**Serum metabolites after Mongolian Medicine Zhennaoshu Therapy in nitroglycerin migraine-model rats (negative-mode LC-MS)**

Male Sprague-Dawley rats with nitroglycerin-induced migraine-like pain, a model based on a nitric oxide donor, received Mongolian Medicine Zhennaoshu Therapy, a traditional Mongolian medicine treatment. Their serum was compared with that of untreated model rats by untargeted reversed-phase LC-MS in negative ionization mode.

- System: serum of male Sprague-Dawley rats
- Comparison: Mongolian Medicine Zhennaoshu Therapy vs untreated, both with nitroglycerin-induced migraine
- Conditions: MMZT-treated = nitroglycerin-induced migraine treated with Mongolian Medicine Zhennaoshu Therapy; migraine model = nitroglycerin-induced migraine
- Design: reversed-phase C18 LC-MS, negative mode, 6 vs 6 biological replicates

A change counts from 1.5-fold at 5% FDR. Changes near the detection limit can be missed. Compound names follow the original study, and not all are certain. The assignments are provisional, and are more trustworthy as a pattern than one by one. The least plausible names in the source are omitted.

Of 33 compounds tested, 2 were higher and none lower in “MMZT-treated” than in “migraine model”.

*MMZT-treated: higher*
- 9,10-DiHOME [1.9×]
- Caprylic acid [1.8×]

Two features are higher after treatment. One is 9,10-DiHOME, a diol formed from linoleic acid through an epoxide and soluble epoxide hydrolase. The other is the medium-chain fatty acid caprylic acid.